## Safflower rhizosphere soil metabolites: apple-orchard intercropping at Lijiang versus soybean–safflower rotation at Chenghai

Safflower (Carthamus tinctorius) is grown in Yunnan both in rotation with field crops and beneath orchard trees. Rhizosphere soil of flowering safflower grown under apple trees at Lijiang was compared with that from a soybean–safflower rotation at Chenghai. Each sample pools the root-adhering soil of fifteen plants from one plot, and extracts were profiled by untargeted LC-MS in negative ion mode.

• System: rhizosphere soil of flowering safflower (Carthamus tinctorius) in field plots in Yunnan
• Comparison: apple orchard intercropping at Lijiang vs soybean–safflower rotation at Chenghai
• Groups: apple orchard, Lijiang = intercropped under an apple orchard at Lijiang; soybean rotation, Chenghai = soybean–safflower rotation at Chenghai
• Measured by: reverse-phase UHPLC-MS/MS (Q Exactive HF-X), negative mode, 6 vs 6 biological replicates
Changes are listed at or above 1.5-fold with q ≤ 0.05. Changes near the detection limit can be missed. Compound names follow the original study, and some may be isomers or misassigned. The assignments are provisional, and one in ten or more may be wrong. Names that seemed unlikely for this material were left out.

Of 25 compounds compared, 6 were higher and 8 lower in “apple orchard, Lijiang” than in “soybean rotation, Chenghai”.

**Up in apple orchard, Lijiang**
• LPE 16:1	16-fold, 6/6 agree
• LPE 16:0	15-fold, 6/6 agree
• LPE 18:1	10-fold, 6/6 agree
• LPE 18:2	5.1-fold, 6/6 agree
• Uridine	2.9-fold, 6/6 agree
• 9,10-DiHOME	1.6-fold, 6/6 agree

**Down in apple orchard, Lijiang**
• Allantoin	140-fold, 6/6 agree
• 3-Hydroxydecanoic acid	12-fold, 6/6 agree
• Caffeic acid	5.3-fold, 6/6 agree
• Myristic acid	3.7-fold, 6/6 agree
• 3-Hydroxybenzoic acid	3.6-fold, 6/6 agree
• Fumaric acid	2.9-fold, 6/6 agree
• Azelaic acid	1.6-fold, 6/6 agree
• Salicylic acid	1.6-fold, 6/6 agree

Lysophosphatidylethanolamines are markedly higher under the orchard, with LPE 16:1, 16:0 and 18:1 raised 10- to 16-fold and LPE 18:2 about 5-fold. Allantoin is about 140-fold lower there, and 3-hydroxydecanoic acid about 12-fold lower. Caffeic, 3-hydroxybenzoic and salicylic acids are also lower. Because the two groups come from different locations as well as different cropping systems, site-related soil differences are inseparable from the effect of the planting pattern.